**Nervonic acid**

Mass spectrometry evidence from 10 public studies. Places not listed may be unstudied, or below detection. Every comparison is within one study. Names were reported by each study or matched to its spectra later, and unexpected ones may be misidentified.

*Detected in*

* blood plasma (Homo sapiens); 3 studies
* blood serum (Sus scrofa); 2 studies
* pluripotent stem cells (Homo sapiens); 1 study
* definitive endoderm (Homo sapiens); 1 study
* blood serum (Homo sapiens); 1 study
* seed (Medicago truncatula); 1 study
* blood serum (Mus musculus); 1 study
* cecal content (Rattus norvegicus); 1 study
* blood serum (Rattus norvegicus); 1 study